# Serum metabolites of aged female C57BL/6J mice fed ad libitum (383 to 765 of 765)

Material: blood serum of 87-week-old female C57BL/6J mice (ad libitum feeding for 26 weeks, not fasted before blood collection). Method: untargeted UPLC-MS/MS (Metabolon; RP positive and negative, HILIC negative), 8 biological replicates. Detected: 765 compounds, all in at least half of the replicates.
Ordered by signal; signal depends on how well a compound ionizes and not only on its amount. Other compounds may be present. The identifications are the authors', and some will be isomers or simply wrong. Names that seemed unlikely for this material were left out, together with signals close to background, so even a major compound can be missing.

Name	Seen in
Cinnamoylglycine	8/8
PC 14:0_20:4 (tentative)	8/8
4-Methylcatechol sulfate	8/8
PC P-16:0/16:0 (tentative)	8/8
CAR 10:0	8/8
4-Pyridoxic acid	8/8
5-Aminopentanoic acid	4/8
N-Acetyl-1-methylhistidine (tentative)	8/8
Biliverdin	8/8
Octadecanedioic acid	8/8
N-Acetylkynurenine	8/8
4-Hydroxyphenylacetic acid sulfate	8/8
Palmitoylcholine	8/8
Mevalonolactone	8/8
Cytosine	8/8
CAR 18:1;OH	8/8
Imidazoleacetic acid	8/8
Malonic acid	8/8
Picolinic acid	8/8
Methionine sulfone	8/8
N-Formylmethionine	8/8
MG 14:0	8/8
1-Pyrroline-5-carboxylic acid	8/8
Taurodeoxycholic acid	8/8
CAR 18:3 (tentative)	8/8
S1P	8/8
Pi-Methylimidazoleacetic acid	8/8
Valerylglycine	8/8
Stearoylcholine (tentative)	8/8
N5-Acetylornithine	8/8
2-Aminoadipic acid	8/8
SM 37:1;O2 (tentative)	8/8
2-Aminoheptanoic acid	8/8
S-Methylmethionine	8/8
SM 18:2;O2/18:1 (tentative)	8/8
DG 18:1_18:2	8/8
Daidzein sulfate	8/8
2'-O-Methylcytidine	8/8
PC P-16:0/18:1 (tentative)	8/8
Isovaleric acid	8/8
N-Acetylneuraminic acid	8/8
3-Hydroxyoctanoic acid	8/8
3-Methylhistidine	8/8
LPC P-16:0 (tentative)	8/8
3-Amino-2-piperidone	8/8
Ophthalmic acid	8/8
gamma-Glu-Glu	8/8
4-(Methylamino)butanoic acid	6/8
4-Ethylphenyl sulfate	8/8
Chenodeoxycholic acid	8/8
Tetradecanedioic acid	8/8
N1-Acetylspermidine or N8-Acetylspermidine	8/8
9,10-DiHOME	8/8
Orotidine	8/8
SM 18:2;O2/23:1 (tentative)	8/8
LPG 18:1 (tentative)	7/8
Palmitoylethanolamide	8/8
Isovalerylglycine	8/8
Tauroursodeoxycholic acid	8/8
Uracil	8/8
Tartronic acid	8/8
PE 18:1_20:4 (tentative)	7/8
DG 18:2_20:4 (tentative)	8/8
N-Formylanthranilic acid	8/8
FA 22:2	8/8
cis-3,4-Methyleneheptanoylglycine	8/8
Hydroxyasparagine (tentative)	8/8
Docosahexaenoylcholine	8/8
cis-3,4-Methyleneheptanoylcarnitine	8/8
Genistein sulfate (tentative)	8/8
SM 18:1;O2/16:0;O (tentative)	8/8
Adenosine	8/8
gamma-Glutamyl-2-aminobutyric acid	8/8
Cystine	8/8
2-Piperidone	8/8
CAR 20:1 (tentative)	8/8
Indole-3-acetic acid	8/8
Campesterol	8/8
Azelaic acid	8/8
5-Methylcytidine	8/8
Imidazolelactic acid	8/8
Adenine	8/8
Phenylacetylcarnitine	8/8
CAR 5:0;DC	8/8
CAR 8:0;DC	8/8
CAR 11:1	8/8
Hyodeoxycholic acid	7/8
3-Hydroxyisovaleric acid	8/8
Enterolactone sulfate	8/8
PE P-18:0/18:1	8/8
Phenylpyruvic acid	8/8
Kynurenic acid	8/8
Spermidine	8/8
2-Butenoylglycine	8/8
3-(3-Hydroxyphenyl)propionic acid sulfate	8/8
PE 18:1_22:6 (tentative)	8/8
2-Hydroxyphenylacetic acid	8/8
Indoleacetylglycine	8/8
Oxindole	8/8
CAR 16:0;OH	8/8
Phenyllactic acid	8/8
Linoleoyl ethanolamide	8/8
SM 36:0;O2 (tentative)	8/8
Stearoyl ethanolamide	8/8
3-Hydroxybutyrylglycine (tentative)	8/8
Argininosuccinic acid	8/8
CAR 18:1;DC (tentative)	8/8
Heptanoic acid	8/8
CAR 22:6 (tentative)	8/8
N-Acetylisoleucine	8/8
Methylsuccinic acid	8/8
PI 16:0_20:4 (tentative)	8/8
2-Hydroxydecanoic acid	8/8
HexCer 18:1;O2/23:1 or HexCer 17:1;O2/24:1 (tentative)	8/8
3-Hydroxyhexanoic acid	8/8
FA 16:1;DC (tentative)	8/8
Cer 38:1;O2 (tentative)	8/8
N-Acetyltyrosine	8/8
MG 15:0	8/8
PE P-16:0/18:1 (tentative)	8/8
PI 18:1_20:4 (tentative)	8/8
Glutaric acid	8/8
2-Hydroxy-3-methylpentanoic acid	8/8
N-Oleoyl taurine	8/8
6-Hydroxyindole sulfate	8/8
N-Linoleoyltaurine (tentative)	8/8
PE 16:0_18:2	8/8
CAR 3:0;DC	8/8
Ascorbic acid 2-sulfate	8/8
N-Acetyl-beta-alanine	8/8
Acetoacetic acid	8/8
Tetradecadienedioic acid (tentative)	8/8
LPE P-16:0 (tentative)	8/8
CAR 10:0;OH	8/8
Cholest-4-en-3-one	8/8
CAR 6:0;OH	8/8
C-Glycosyltryptophan	8/8
Octadecadienedioic acid (tentative)	8/8
Oleoylcholine	8/8
N-Glycolylneuraminic acid	8/8
CAR 20:3 (tentative)	8/8
Mevalonic acid	8/8
N-Acetylmethionine sulfoxide	8/8
CAR 8:0;OH	8/8
Taurohyodeoxycholic acid	8/8
Quinolinic acid	8/8
2-Hydroxyadipic acid	8/8
Itaconic acid	8/8
Phenyl glucuronide	8/8
Thyroxine	8/8
Cysteine	8/8
5-HETE	4/8
Glycerophosphoinositol (tentative)	8/8
SM 39:2;O2 (tentative)	8/8
N-Acetylproline	8/8
LPE P-18:0 (tentative)	8/8
Thioproline	8/8
Equol glucuronide	8/8
Xanthurenic acid	8/8
CAR 15:0 (tentative)	8/8
S-Methylcysteine	8/8
Anthranilic acid	8/8
Pimeloylcarnitine or 3-Methyladipoylcarnitine	8/8
Nicotinamide riboside	8/8
Glycerophosphoglycerol	8/8
Oxindole-3-acetic acid	8/8
Ribose	8/8
DG 18:0_20:4 (tentative)	7/8
Arabitol or Xylitol	8/8
2-Methylcitric acid or Homocitric acid	8/8
CAR 17:0 (tentative)	7/8
Cer 40:2;O2 (tentative)	7/8
Ferulic acid 4-sulfate	8/8
PE 16:0_18:1	8/8
Eicosanedioic acid	8/8
Sebacic acid	8/8
Glycolic acid	8/8
Galactosylhydroxylysine	8/8
5-Hydroxyindoleacetic acid	8/8
N2-Acetyl-N6,N6-dimethyllysine	8/8
Indoleacrylic acid	8/8
Homocitrulline	8/8
CAR 20:2 (tentative)	8/8
Cysteinylglycine disulfide (tentative)	8/8
Hydroxytrimethyllysine (tentative)	8/8
N6-Acetyllysine	8/8
AMP	8/8
Ursocholic acid	8/8
LPG 16:0 (tentative)	8/8
PE P-16:0/18:2 (tentative)	7/8
2-Hydroxyisocaproic acid	8/8
2-Hydroxyoctanoic acid	8/8
Bilirubin (tentative)	8/8
gamma-Glu-Tyr	8/8
6-Oxopiperidine-2-carboxylic acid	8/8
Dodecanedioic acid	8/8
Methyl phosphate	8/8
Glycerophosphoserine (tentative)	8/8
PE 18:1_18:2 (tentative)	7/8
gamma-Glu-Trp	8/8
PE 18:0_18:1	8/8
Sphinganine 1-phosphate	8/8
4-Methylhexanoylglycine	8/8
FA 10:1	8/8
SM 18:0;O2/22:0 (tentative)	8/8
N2,N6-Diacetyllysine	8/8
N-Acetylaspartylglutamic acid	8/8
Phenylacetyltaurine	8/8
DG 18:1_20:4 (tentative)	7/8
SM 32:2;O2 (tentative)	8/8
1-Carboxyethylphenylalanine	8/8
N-Acetylputrescine	8/8
2-(4-Hydroxyphenyl)propionic acid	8/8
N2,N2-Dimethylguanosine	8/8
N-Palmitoyltaurine	8/8
Capryloylglycine	8/8
PI 18:0_18:2	8/8
Isocaproylglycine	8/8
N2-Acetylornithine	8/8
N-Acetylvaline	8/8
Sarcosine	5/8
3-Hydroxyadipic acid	8/8
15-HETE	5/8
Suberic acid	8/8
DG 18:2_18:2 (tentative)	5/8
Docosanedioic acid	8/8
2-Hydroxyeicosanoic acid (tentative)	8/8
3-Hydroxysebacic acid	8/8
3-Methylcrotonylglycine	8/8
N2,N5-Diacetylornithine	8/8
Cer 18:0;O2/16:0	7/8
Taurochenodeoxycholic acid	8/8
Ile-Hyp (tentative)	8/8
Tricarballylic acid	6/8
Riboflavin	8/8
2-Hydroxydecanedioic acid	8/8
FA 12:1;DC (tentative)	8/8
1-Methylinosine	8/8
3-Methylcytidine	8/8
Decadienedioic acid (tentative)	8/8
DG 16:0_18:2 (tentative)	6/8
N-Acetyl-3-methylhistidine (tentative)	8/8
FA 20:1;DC (tentative)	8/8
3-Methoxytyrosine	7/8
2-Aminooctanoic acid	8/8
Thiamine	8/8
SM 43:1;O2 (tentative)	5/8
Dihydroorotic acid	8/8
Pentonic acid (tentative)	7/8
Sphinganine	8/8
CAR 22:5 (tentative)	8/8
Undecanedioic acid	8/8
CAR 24:0 (tentative)	8/8
S-(2-Carboxyethyl)cysteine	8/8
Succinylcarnitine	7/8
Cer 18:2;O2/22:0 (tentative)	7/8
Caffeic acid sulfate	7/8
5-Methyluridine	8/8
2,3-Dihydroxyisovaleric acid	8/8
Indole-3-carboxylic acid	8/8
Indoxyl glucuronide	8/8
Gentisic acid	8/8
4-Hydroxyphenylacetic acid	7/8
Murideoxycholic acid	8/8
Isocitric lactone	8/8
N6-Carbamoylthreonyladenosine	8/8
3-Phosphoglyceric acid	8/8
Phosphocreatine	8/8
5-Hydroxyhexanoic acid	8/8
LPG 18:0	8/8
1-Carboxyethylleucine	8/8
Cer 18:0;O3/16:0	8/8
O-Sulfotyrosine	8/8
1-Carboxyethylvaline	8/8
Sphingosine	8/8
Thymine	8/8
LPE P-18:1 (tentative)	8/8
Guanidoacetic acid	8/8
3-Aminoisobutyric acid	4/8
Nonadecanedioic acid	8/8
N-Acetyl-S-(3-hydroxypropyl)cysteine	8/8
N-Acetylglucosaminylasparagine	8/8
Sucrose	8/8
Lanthionine	8/8
N-Stearoyltaurine	8/8
LPA 20:4	8/8
Phenylpropionylglycine	8/8
Propionylglycine	8/8
3-Methylglutaconic acid	8/8
Methylguanidine	7/8
CAR 18:0;DC (tentative)	8/8
Heptadecanedioic acid	8/8
Lithocholic acid	5/8
Dihydrobiopterin	8/8
PI 16:0_18:2	8/8
2'-O-Methyluridine	8/8
3-Hydroxypyridine sulfate	8/8
Dihomo-linolenoylcholine	7/8
4-Hydroxycinnamic acid	8/8
4-Ethylcatechol sulfate	8/8
12-HHTrE	8/8
Nicotinic acid riboside	4/8
Gly-Val	8/8
Glycitein sulfate	8/8
N-Palmitoleoyltaurine (tentative)	5/8
Biopterin	8/8
CMPF	8/8
Valeric acid	5/8
Guanidinoethyl sulfonate	4/8
4-Hydroxyhippuric acid	8/8
Allantoic acid	6/8
Biotin	6/8
5-Methyl-2'-deoxycytidine	8/8
Hypotaurine	8/8
N-Acetylhomocitrulline	8/8
2-Methylbutyrylglycine	8/8
Phenylacetic acid	8/8
trans-2-Hexenoylglycine	8/8
Dihydroferulic acid	8/8
p-Coumaric acid sulfate	6/8
LPA 18:2 (tentative)	6/8
Ribitol	8/8
CAR 22:0 (tentative)	8/8
Dihydroferulic acid sulfate	8/8
4-Vinylcatechol sulfate	4/8
2-Amino-p-cresol sulfate	8/8
NMN	8/8
Cinnamic acid	8/8
Phosphoenolpyruvic acid	8/8
Daidzein	7/8
4-Hydroxyglutamic acid	8/8
S-Adenosylhomocysteine	8/8
Xanthine	8/8
Dimethyl sulfone	8/8
Cysteinesulfinic acid	8/8
3-Ureidoisobutyric acid	7/8
3-Hydroxyoctanoylglycine	7/8
N-Acetylcitrulline	8/8
Phenylacetylglutamine	8/8
2-Hydroxy-4-(methylthio)butanoic acid	8/8
1-Carboxyethyltyrosine	8/8
S-Methylglutathione	8/8
1-Carboxyethylisoleucine	8/8
Hydroquinone sulfate	8/8
4-Vinylguaiacol sulfate	7/8
N4-Acetylcytidine	7/8
Salicyluric acid	7/8
Quinic acid	6/8
8-Hydroxyoctanoic acid	6/8
Indolepropionylglycine	7/8
3-Oxocholic acid	5/8
Dihydrocaffeic acid sulfate	4/8
N2-Acetyllysine	8/8
Guanosine	8/8
Homovanillic acid sulfate	7/8
Glycocholic acid	7/8
3-(3-Hydroxyphenyl)propanoic acid	5/8
Dopamine 3-O-sulfate	8/8
2-Furoylglycine	7/8
Inosine	6/8
4-Ethylphenol glucuronide	4/8
Daidzein 7-O-glucuronide	6/8
Hexanoyltaurine	6/8
Xanthosine	7/8
1,2,3-Benzenetriol sulfate	6/8
N-Myristoyltaurine (tentative)	5/8
2-Methoxyhydroquinone sulfate	7/8
Genistein glucuronide (tentative)	5/8
3-Hydroxyphenylacetic acid sulfate	5/8
3-Hydroxydodecanedioic acid (tentative)	4/8
3-Hydroxyindolin-2-one sulfate	8/8
3,4-Dihydroxyphenylacetic acid sulfate	4/8
Genistein	6/8
N-Acetylhistamine	6/8
Guaiacol sulfate	6/8
3-Methoxycatechol sulfate	4/8
Vanillactic acid	6/8
Ferulic acid	6/8
cis-3,4-Methyleneheptanoic acid	5/8
N-Acetylpyrraline	4/8
Desaminotyrosine	4/8
FAD	4/8
Picolinoylglycine	4/8